# Small-particle (0.2–0.7 µm) metabolites at 175–930 m compared with the upper 150 m in the western Atlantic Ocean

After a first pass through GF/F filters, western Atlantic seawater was filtered onto 0.2 µm membranes, which capture small cells such as most free-living bacteria and archaea and picocyanobacteria that slip through the glass-fibre filter. Samples from about 175–930 m depth were compared with samples from the upper 150 m. A targeted panel of metabolites was quantified against standards and expressed per litre of seawater.

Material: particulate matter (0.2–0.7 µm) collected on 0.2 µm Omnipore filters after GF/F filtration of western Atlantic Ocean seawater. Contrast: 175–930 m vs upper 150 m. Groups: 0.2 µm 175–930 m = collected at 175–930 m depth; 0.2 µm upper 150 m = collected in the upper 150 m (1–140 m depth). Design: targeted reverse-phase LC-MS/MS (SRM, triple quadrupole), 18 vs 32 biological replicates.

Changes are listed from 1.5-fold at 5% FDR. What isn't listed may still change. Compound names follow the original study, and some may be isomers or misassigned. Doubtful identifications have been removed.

Of 7 compounds compared, none was higher and 6 lower in “0.2 µm 175–930 m” than in “0.2 µm upper 150 m”.

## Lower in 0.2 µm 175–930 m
AMP: 17x, q=1e-10; Glutamic acid: 16x, q=2e-06; Adenosine: 11x, q=3e-06; Phenylalanine: 3.8x, q=2e-09; Proline: 3x, q=0.002; Tryptophan: 2.9x, q=0.002.

AMP, glutamic acid and adenosine show the largest declines, alongside smaller drops in phenylalanine, proline and tryptophan. Because values are per volume of seawater, these differences partly reflect fewer small cells at depth as well as any change within cells. The samples come from two cruises in different seasons and regions.